== PG 14:0_16:1 ==

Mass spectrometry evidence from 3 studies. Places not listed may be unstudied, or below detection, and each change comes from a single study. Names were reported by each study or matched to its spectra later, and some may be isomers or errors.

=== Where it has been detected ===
- cultured cells (Escherichia coli) — 1 study
- saliva (Homo sapiens) — 1 study

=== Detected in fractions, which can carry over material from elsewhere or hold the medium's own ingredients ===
- cultured cells, membranes (Akkermansia muciniphila) — 1 study
- cultured cells, membranes (Fusobacterium varium) — 1 study